== Thr-Gln ==

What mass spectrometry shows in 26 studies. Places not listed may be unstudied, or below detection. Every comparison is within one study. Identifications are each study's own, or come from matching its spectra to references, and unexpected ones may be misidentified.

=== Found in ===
* feces (Homo sapiens) | 4 studies
* feces (Mus musculus) | 3 studies
* intestinal contents (Acrossocheilus fasciatus) | 1 study
* whole body (Anopheles coluzzii with Plasmodium falciparum) | 1 study
* whole larva (Bombyx mori) | 1 study
* jejunal contents (Bos taurus) | 1 study
* intestinal contents (Cyprinus carpio) | 1 study
* cultured cells (Escherichia coli) | 1 study
* jejunal contents (Gallus gallus) | 1 study
* blood plasma (Homo sapiens) | 1 study
* diabetic foot ulcer (Homo sapiens with Staphylococcus aureus) | 1 study
* colon (Macaca fascicularis) | 1 study
* colon contents (Mus musculus) | 1 study
* intestinal contents (Mus musculus) | 1 study
* gut contents (Mus musculus) | 1 study
* gill (Penaeus vannamei) | 1 study
* feces (Rattus norvegicus) | 1 study
* intestinal contents (Siniperca chuatsi) | 1 study
* cultured cells (Streptomyces clavuligerus) | 1 study
* oocytes (Sus scrofa) | 1 study

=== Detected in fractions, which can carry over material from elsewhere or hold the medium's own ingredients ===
* cultured cells, culture medium (Rhizopus microsporus) | 1 study

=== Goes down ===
* feces of adult men | primary idiopathic male infertility vs fertile controls | 7.5x (n=12)